CL 16:0_18:1_18:2_18:2

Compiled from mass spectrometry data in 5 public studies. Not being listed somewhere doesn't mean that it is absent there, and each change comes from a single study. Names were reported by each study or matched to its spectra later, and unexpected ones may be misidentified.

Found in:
- heart (Mus musculus) — 2 studies
- inguinal white adipose tissue (Mus musculus) — 1 study
- colon (Mus musculus) — 1 study
- liver (Mus musculus) — 1 study